**LPI 18:2**

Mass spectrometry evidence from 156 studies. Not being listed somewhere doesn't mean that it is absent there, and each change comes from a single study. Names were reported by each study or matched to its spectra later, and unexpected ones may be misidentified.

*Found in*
liver (Mus musculus) — 17 studies
blood serum (Mus musculus) — 15 studies
blood plasma (Homo sapiens) — 14 studies
blood serum (Homo sapiens) — 9 studies
feces (Mus musculus) — 5 studies
heart (Mus musculus) — 4 studies
blood serum (Rattus norvegicus) — 3 studies
blood plasma (Bos taurus) — 2 studies
cultured cells (Candida albicans) — 2 studies
blood plasma (Gallus gallus) — 2 studies
cecal contents (Gallus gallus) — 2 studies
colorectal tumor (Homo sapiens) — 2 studies
feces (Homo sapiens) — 2 studies
tumor-associated macrophages (Mus musculus) — 2 studies
colon (Mus musculus) — 2 studies
skeletal muscle (Mus musculus) — 2 studies
liver (Rattus norvegicus) — 2 studies
mycelium (Aspergillus fumigatus) — 1 study
fruiting body (Auricularia heimuer) — 1 study
brain (Bombus terrestris) — 1 study
hemolymph (Bombus terrestris) — 1 study
wing (Bombyx mori) — 1 study
rumen fluid (Bos taurus) — 1 study
leaf (Camellia sinensis) — 1 study
liver (Canis lupus familiaris) — 1 study
lung (Canis lupus familiaris) — 1 study
lung (Canis lupus familiaris with Toxocara canis) — 1 study
inflorescence (Cannabis sativa) — 1 study
ovary (Capra hircus) — 1 study
uterus (Capra hircus) — 1 study
plant-based burger (Cicer arietinum with Beta vulgaris with Daucus carota with Allium cepa with Allium sativum with Avena sativa with Manihot esculenta) — 1 study
pistil (Clematis) — 1 study
seed (Coffea arabica) — 1 study
intestinal contents (Cyprinus carpio) — 1 study
whole adult (Drosophila melanogaster) — 1 study
head (Drosophila melanogaster) — 1 study
whole body (Drosophila melanogaster) — 1 study
hepatopancreas (Eriocheir sinensis) — 1 study
blood plasma (Gallus gallus with Mycoplasma synoviae) — 1 study
intestinal contents (Gallus gallus) — 1 study
subcutaneous adipose tissue (Gallus gallus domesticus) — 1 study
fermented soybean (Glycine max) — 1 study
leaf (Glycine max) — 1 study
seed (Glycine max) — 1 study
blood (Homo sapiens) — 1 study
myometrium (Homo sapiens) — 1 study
skeletal muscle (Homo sapiens) — 1 study
HK-2 cells (Homo sapiens) — 1 study
colon (Homo sapiens) — 1 study
HEC-1-B cells (Homo sapiens) — 1 study
left atrial appendage (Homo sapiens) — 1 study
786-O xenograft tumor (Homo sapiens with Mus musculus) — 1 study
Ramos cells (Homo sapiens) — 1 study
PANC-1 cells (Homo sapiens) — 1 study
SW1990 cells (Homo sapiens) — 1 study
breast cancer cell lines (Homo sapiens) — 1 study
leaf (Kandelia obovata) — 1 study
cultured cells (Komagataella phaffii) — 1 study
shoot (Lavandula angustifolia) — 1 study
bud (Lycium barbarum) — 1 study
flower bud (Malus domestica) — 1 study
seed (Medicago truncatula) — 1 study
intestinal contents (Micropterus salmoides) — 1 study
bone marrow-derived dendritic cells (Mus musculus) — 1 study
blood plasma (Mus musculus) — 1 study
testis (Mus musculus) — 1 study
oral squamous cell carcinoma (Mus musculus) — 1 study
heart left ventricle (Mus musculus) — 1 study
colon contents (Mus musculus) — 1 study
BV-2 cells (Mus musculus) — 1 study
intestinal contents (Mus musculus) — 1 study
feces (Mus musculus with Limosilactobacillus fermentum) — 1 study
cecal contents (Mus musculus) — 1 study
skin (Mus musculus) — 1 study
inguinal white adipose tissue (Mus musculus) — 1 study
gastrocnemius muscle (Mus musculus) — 1 study
inner ear (Mus musculus) — 1 study
epididymal white adipose tissue (Mus musculus) — 1 study
visceral white adipose tissue (Mus musculus) — 1 study
brown adipose tissue (Mus musculus) — 1 study
kidney (Mus musculus) — 1 study
bone marrow stromal cells (Mus musculus) — 1 study
leaf (Nicotiana tabacum) — 1 study
abdominal aorta (Oryctolagus cuniculus) — 1 study
root (Paeonia lactiflora) — 1 study
root (Prunus mume with Prunus persica) — 1 study
root (Prunus mume) — 1 study
blood plasma (Rattus norvegicus) — 1 study
colon (Rattus norvegicus) — 1 study
kidney (Rattus norvegicus) — 1 study
myocardium (Rattus norvegicus) — 1 study
flower (Salix songarica) — 1 study
leaf (Salix songarica) — 1 study
root (Sorghum bicolor) — 1 study
blood plasma (Sus scrofa) — 1 study
feces (Sus scrofa) — 1 study
backfat (Sus scrofa) — 1 study
blood serum (Sus scrofa) — 1 study
heart (Sus scrofa) — 1 study
liver (Sus scrofa) — 1 study
larva (Tenebrio molitor) — 1 study
compost (microbial community with Agaricus bisporus) — 1 study
fermented soybean (microbial community with Glycine max) — 1 study
hindgut (microbial community with Bombus terrestris) — 1 study

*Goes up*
balloon-injury atherosclerosis vs sham operation [abdominal aorta of New Zealand white rabbits]: 6.8x (n=6)
critical vs asymptomatic COVID-19 [serum of adult COVID-19 patients without major comorbidities]: 1.6x (n=5)
fatal vs asymptomatic COVID-19 [serum of adult COVID-19 patients without major comorbidities]: 1.8x (n=16)
high sugar diet (7 days) vs control diet, both refed with glucose [heads of adult male Drosophila melanogaster (w1118CS)]: 1.6x (n=5)
Lactobacillus apis supplementation (9 days) vs unsupplemented [haemolymph of adult Bombus terrestris worker bees]: 3.1x (n=6)
recovery at 4 °C vs freezing at -4 °C, Zhejiang cultivar [leaves of Kandelia obovata seedlings]: 2.1x (n=6)
30% cellulose fiber diet vs regular diet [liver of young male C57BL/6J mice]: 2.3x (n=5)
modified 30% cellulose fiber diet vs regular diet [liver of young male C57BL/6J mice]: 3.9x (n=5)
30% inulin fiber diet vs regular diet [liver of young male C57BL/6J mice]: 2.9x (n=5)
modified 30% inulin fiber diet vs regular diet [liver of young male C57BL/6J mice]: 2.6x (n=5)
high-fat diet vs control diet [liver of male ICR mice]: 2.8x (n=6)
early-stage lung adenocarcinoma tumour vs paired normal adjacent tissue [resected lung tissue from patients with early-stage lung adenocarcinoma]: 1.7x (n=65)

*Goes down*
high-fat high-fructose diet vs basal diet (10 weeks) [blood plasma of male Sprague-Dawley rats]: 2.3x (n=6)
intratracheal LPS (8 h) vs saline [serum of male C57BL/6 mice]: 2.9x (n=5)
podophyllotoxin (20 mg/kg/day) vs control [serum of Sprague-Dawley rats]: 2.4x (n=7)
high-fat diet vs standard diet, wild type [epididymal white adipose tissue of adult male C57BL/6J mice]: 1.9x (n=5)
myocardial ischemia-reperfusion (infarct border zone) vs sham [left ventricular myocardium of male C57BL/6J mice]: 2.5x (n=8)
high-fat diet vs normal control chow [kidneys of 8-month-old female C57BL/6J mice]: 1.6x (n=3)
tetracycline vs saline [liver of male ICR mice]: 1.8x (n=7)
female vs male, both XY sex chromosomes [liver of mice]: 1.7x (n=11)
female vs male, both XX sex chromosomes [liver of mice]: 1.6x (n=10)
fourth vs first sampling (60 days later), tea intercropping [roots of Paeonia lactiflora (white peony) plants]: 2.1x (n=3)
high-protein low-oil substitution line vs Suinong14 [roots of Glycine max plants at 85 days]: 7.8x (n=6)
high-protein low-oil substitution line vs Suinong14 [seeds of Glycine max at late maturity (100 days)]: 5.1x (n=6)
high-fat diet vs standard diet, wild type [visceral white adipose tissue of adult male C57BL/6J mice]: 3.8x (n=5)